PE O-16:0_22:5

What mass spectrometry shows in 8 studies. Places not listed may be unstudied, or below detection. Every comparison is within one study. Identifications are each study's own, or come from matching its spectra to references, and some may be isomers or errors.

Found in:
- heart (Mus musculus) [2 studies]
- colorectal tumor (Homo sapiens) [1 study]
- LIM1215 cells (Homo sapiens) [1 study]
- blood serum (Homo sapiens) [1 study]
- breast cancer cell lines (Homo sapiens) [1 study]
- C2C12 cells (Mus musculus) [1 study]
- skeletal muscle satellite cells (Ovis aries) [1 study]

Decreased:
- serum of adult COVID-19 patients without major comorbidities; fatal vs asymptomatic COVID-19: 2.1x (n=16)